Positive-mode LC-MS metabolite profile of wild-type Arabidopsis thaliana leaves 6 h after Botrytis cinerea inoculation

Wild-type Arabidopsis leaves from 5-6-week-old plants were inoculated with spores of Botrytis cinerea, a necrotrophic fungus that kills host cells. The leaves were harvested 6 h later, an early stage of the interaction. Extracts were analysed by untargeted reverse-phase LC-MS/MS in positive ion mode.

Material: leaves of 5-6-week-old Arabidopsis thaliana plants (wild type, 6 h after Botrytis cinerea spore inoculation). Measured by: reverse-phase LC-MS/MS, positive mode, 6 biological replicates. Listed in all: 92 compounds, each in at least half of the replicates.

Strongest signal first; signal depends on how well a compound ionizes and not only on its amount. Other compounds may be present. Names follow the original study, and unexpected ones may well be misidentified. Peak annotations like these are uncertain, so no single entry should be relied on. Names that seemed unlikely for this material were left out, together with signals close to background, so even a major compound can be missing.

1. 8-Methylsulfinyloctyl isothiocyanate
2. Sulforaphane
3. Adenosine
4. Choline
5. Spermidine
6. Isoleucine
7. Agmatine
8. 1-Isothiocyanato-6-(methylsulfinyl)hexane
9. Tyrosine
10. Valine
11. Arginine
12. Proline
13. Glutamic acid
14. Phosphocholine
15. Leu-Pro
16. Pantothenic acid
17. Phytosphingosine
18. Nicotinic acid
19. Tryptophan
20. LPC 18:3
21. Glutamine
22. Kaempferitrin
23. Spermine
24. Nicotinamide
25. Glycerophosphocholine
26. Sedoheptulose
27. Ascorbigen
28. Pipecolic acid
29. 9-OxoOTrE
30. LPC 18:2
31. Riboflavin
32. Gly-Leu
33. 12-OPDA
34. LPC 16:0
35. Gly-Val
36. Pro-Val
37. Phe-Pro
38. Hypoxanthine
39. Ala-Val
40. Val-Leu
41. Pyridoxal
42. Indole-3-carboxaldehyde
43. Dehydroascorbic acid
44. Asparagine
45. 2-Aminoadipic acid
46. Phe-Leu
47. Sinapic acid
48. Lysine
49. Leu-Ala
50. Uracil
51. Leu-Gly
52. Threonine
53. Gly-Phe
54. Ala-Leu
55. 13-OxoODE
56. Ala-Ile
57. Ile-Leu
58. Asn-Val
59. Leu-Val
60. Guanosine
61. Ile-Ile
62. Ile-Val
63. S-Methylmethionine
64. AMP
65. Cytosine
66. Pheophorbide A
67. Gln-Phe
68. Aspartic acid
69. Arg-Leu
70. Asn-Leu
71. Indole-3-carboxylic acid
72. Val-Phe
73. Ile-Phe
74. Serine
75. Ile-Ala
76. Asp-Phe
77. Ala-Phe
78. Phe-Val
79. Tyr-Leu
80. Phe-Ala
81. Glu-Leu
82. 5'-Methylthioadenosine
83. Histidine
84. Phe-Gly
85. LPC 18:1
86. Jasmonic acid
87. LPE 18:2
88. Oxindole-3-acetic acid
89. Phe-Phe
90. MG 16:0
91. Leu-Ile
92. 4-Hydroxycinnamic acid

Isothiocyanates derived from methylsulfinylalkyl glucosinolates, led by 8-methylsulfinyloctyl isothiocyanate and sulforaphane, give the largest signals; these can arise from myrosinase action during extraction. Adenosine, choline, polyamines and branched-chain and aromatic amino acids follow. Jasmonate pathway compounds such as 12-OPDA and jasmonic acid are detected at lower signal.